TG 18:1_30:2

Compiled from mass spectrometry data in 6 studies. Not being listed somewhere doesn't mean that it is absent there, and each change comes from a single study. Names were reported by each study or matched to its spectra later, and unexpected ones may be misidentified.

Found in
• N/TERT-1 cells (Homo sapiens) | 1 study
• blood serum (Homo sapiens) | 1 study
• blood plasma (Homo sapiens) | 1 study
• breast cancer cell lines (Homo sapiens) | 1 study
• EO771 cells (Mus musculus) | 1 study
• blubber (Tursiops truncatus) | 1 study

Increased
• 6-month convalescence vs acute COVID-19 [EDTA blood plasma of adults]: 2.3-fold (n=117)
• palmitoleic acid (5 µM, 2 days) vs DMSO [mouse EO771 breast cancer cells]: 31-fold (n=3)

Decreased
• acute COVID-19 (at hospital admission) vs healthy controls [EDTA blood plasma of adults]: 1.8-fold (n=28)